**Small molecules detected in human vitreous humor by negative-mode LC-MS**

Vitreous humor, the gel filling the back of the eye, was collected during eye surgery from people with uveitis (intraocular inflammation) and from controls. The study focused on tryptophan metabolism and the aryl hydrocarbon receptor, which senses indole compounds, many of them made by gut bacteria. This list combines all patients and controls and comes from untargeted reversed-phase LC-MS in negative ion mode, which favours acidic compounds.

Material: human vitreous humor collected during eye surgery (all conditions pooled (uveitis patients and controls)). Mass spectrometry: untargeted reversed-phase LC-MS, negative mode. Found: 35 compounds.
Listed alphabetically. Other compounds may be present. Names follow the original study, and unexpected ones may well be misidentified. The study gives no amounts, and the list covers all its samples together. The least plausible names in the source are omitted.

• 2-Hydroxy-3-methylbutyric acid
• 2-Hydroxyisocaproic acid
• 2-Oxoadipic acid
• 2-Oxoglutaric acid
• 3-Carboxy-4-methyl-5-pentyl-2-furanpropanoic acid
• 3-Hydroxy-3-methylglutaric acid
• 3-Hydroxydecanoic acid
• 3-Hydroxydodecanoic acid
• 3-Hydroxyisobutyric acid
• 3-Hydroxyoctanoic acid
• 4-Ethylphenyl sulfate
• Ascorbic acid
• Citric acid
• CMPF
• Cortisol
• Dehydroascorbic acid
• Glucose
• Hydroxyphenyllactic acid
• Indolelactic acid
• Indoxyl sulfate
• Lactic acid
• LPC 16:0
• N-Acetylalanine
• N-Acetylaspartic acid
• p-Cresol sulfate
• PC 18:0_18:1
• Phenol sulfate
• Phenylalanine
• Phenyllactic acid
• Pseudouridine
• Pyruvic acid
• Succinic acid
• Threonic acid
• Tryptophan
• Uric acid

Ascorbic acid and dehydroascorbic acid were detected, along with glycolysis and citric acid cycle intermediates such as glucose, lactate, pyruvate, citrate and 2-oxoglutarate. Several gut-microbe-derived conjugates were also found, including indoxyl sulfate, p-cresol sulfate, phenol sulfate and 4-ethylphenyl sulfate, as well as the tryptophan product indolelactic acid.